== Lipids and metabolites annotated in human basal cell carcinoma tissue sections by laser-ablation REIMS imaging ==

Tumour tissue excised from patients with basal cell carcinoma during Mohs micrographic surgery was snap-frozen and sectioned, and the sections were imaged by laser-ablation rapid evaporative ionisation mass spectrometry (LA-REIMS) in negative ion mode. Basal cell carcinoma is the most common skin cancer and arises from basal keratinocytes of the epidermis. Compounds were assigned from accurate mass alone against lipid and metabolite databases, so isomers and isobaric species cannot be told apart, and lipid names such as PE 36:1 give only the summed fatty-acyl composition.

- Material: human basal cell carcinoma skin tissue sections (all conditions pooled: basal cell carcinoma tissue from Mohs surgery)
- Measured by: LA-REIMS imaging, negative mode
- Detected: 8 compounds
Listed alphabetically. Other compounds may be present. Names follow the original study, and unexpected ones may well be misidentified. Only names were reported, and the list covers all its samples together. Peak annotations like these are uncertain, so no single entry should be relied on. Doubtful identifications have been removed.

- Adenine
- Cholesterol sulfate
- FA 18:1
- Glutamic acid
- Palmitic acid
- PE 36:1
- PE 36:2
- Stearic acid

Most of the annotations are membrane and structural lipids: phosphatidylethanolamines, free fatty acids such as palmitic, stearic and an 18:1 species, and cholesterol sulfate, a sterol conjugate closely associated with the epidermis. Some of the free fatty acid signal may come from breakdown of larger lipids during laser ablation. Each section can include surrounding skin and stroma as well as tumour, so these names describe the excised tissue as a whole, not tumour cells alone.